== Metabolites in faeces of people with rectal adenocarcinoma before neoadjuvant therapy (positive-ion LC-MS) ==

Stool samples from people with rectal adenocarcinoma, taken before neoadjuvant treatment, were extracted with methanol and profiled by untargeted reverse-phase LC-MS in positive ion mode. Faecal content reflects diet, host secretions and shed cells, and the metabolism of the gut microbiota. Positive mode favours basic and nitrogen-containing compounds such as amino acids, amines, nucleobases and sphingoid bases.

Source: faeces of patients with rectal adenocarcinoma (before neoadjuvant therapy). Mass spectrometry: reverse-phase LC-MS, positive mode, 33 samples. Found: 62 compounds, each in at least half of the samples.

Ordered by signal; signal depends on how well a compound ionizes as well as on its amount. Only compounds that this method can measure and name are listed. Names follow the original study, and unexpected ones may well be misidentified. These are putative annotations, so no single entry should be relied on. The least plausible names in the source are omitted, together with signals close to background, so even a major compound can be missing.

Sphinganine
Leucine
Genistein
Hypoxanthine
Palmitoylethanolamide
Guanine
Xanthine
Adenosine
Phytosphingosine
Sphingosine
Thiamine
alpha-Linolenic acid
Oleoyl ethanolamide
N-Acetylputrescine
Deoxycholic acid
Tryptophan
Dimethylglycine
beta-Sitosterol
12,13-DiHOME
Proline
Nicotinic acid
Riboflavin
Carnitine
Pyridoxine
Indolelactic acid
12-Ketochenodeoxycholic acid
N1-Acetylspermidine
Cadaverine
Biotin
Glycitein
Urocanic acid
Oleamide
Indole-3-acetic acid
CAR 2:0
Glutamic acid
Histidine
Histamine
9,10-DiHOME
Cytosine
Tryptamine
Soyasapogenol B
Ornithine
Vaccenic acid
N1,N12-Diacetylspermine
7-Ketodeoxycholic acid
1-Methylxanthine
Phenethylamine
N8-Acetylspermidine
Deoxyadenosine
Thymine
Campesterol
Gly-Leu
Enterolactone
Indole
Uric acid
Nicotinamide
Guanosine
Aspartic acid
Serine
Caffeine
Kynurenine
Pentadecanoic acid

Sphinganine and other sphingoid bases rank high; gut bacteria such as Bacteroides make sphingolipids, though host cells are another source. Soy-derived compounds appear together (genistein, glycitein and soyasapogenol B), pointing to diet. Bacterial products are also present, including the secondary bile acid deoxycholic acid, polyamines and their acetylated forms, and tryptophan derivatives such as indole-3-acetic acid and indolelactic acid.